Positive-mode metabolites of Telenomus remus pupae held at 26 °C

Telenomus remus is a parasitoid wasp that develops inside fall armyworm eggs and is used in biological pest control. In this control group, parasitized eggs were held at 26 °C for 4 h, and the pupae were then dissected out and frozen. Whole-body extracts were analysed by reverse-phase LC-MS in positive ion mode.

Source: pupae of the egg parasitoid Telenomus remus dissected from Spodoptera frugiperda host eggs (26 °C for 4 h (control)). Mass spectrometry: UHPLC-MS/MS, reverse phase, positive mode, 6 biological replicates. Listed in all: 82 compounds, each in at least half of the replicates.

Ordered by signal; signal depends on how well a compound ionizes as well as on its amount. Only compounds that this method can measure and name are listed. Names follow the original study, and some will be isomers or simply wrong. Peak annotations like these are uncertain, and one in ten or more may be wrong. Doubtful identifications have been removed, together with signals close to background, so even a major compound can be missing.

Tryptophan; MG 18:1; Phenylalanine; Tyrosine; Isoleucine; Proline; Phosphocholine; Glutamic acid; Methionine; Uric acid; Carnitine; Arginine; LPE 18:1; LPE 18:2; Glutamine; LPE 18:3; Xanthurenic acid; Histidine; Lysine; CAR 18:2; Inosine; Valine; Leu-Pro; Riboflavin; MG 18:0.
DOPA; Nicotinic acid; Uracil; CAR 18:1; Pantothenic acid; Asparagine; Kynurenic acid; PC 18:1_18:2; Methionine sulfoxide; PC 18:1_18:1; Xanthine; N-Acetylgalactosamine; Gly-Leu; LPC 16:0; GMP; Cytosine; PE 18:1_18:1; N6,N6,N6-Trimethyllysine; AMP; CAR 16:1; Ala-Ile; CAR 16:0; Val-Pro; LPE 18:0; PE 18:0_18:1.
Gly-Phe; Cytidine; LPE 16:1; DG 16:0_18:2; DG 18:1_18:2; Gly-Pro; Ala-Leu; Glucose 6-phosphate; Nicotinamide; Spermidine; S-Adenosylhomocysteine; CMP; Gly-Val; NAD+; N-Acetylhistamine; Ala-Ala; Maltose; CAR 5:0; S-Adenosylmethionine; Ala-Gln; Gly-Tyr; CAR 18:0; N-Acetyldopamine; UMP; 1-Methyladenosine.
Citrulline; Kynurenine; PE 16:0_16:1; CDP-choline; LPE 16:0; IMP; CAR 10:0.

Free amino acids dominate the list, led by tryptophan, phenylalanine and tyrosine, alongside monoacylglycerol 18:1 and phosphocholine. Several tryptophan breakdown products are present, including xanthurenic acid, kynurenic acid and kynurenine. The tyrosine-derived cuticle-hardening precursors DOPA and N-acetyldopamine are also detected, as expected in a developing pupa.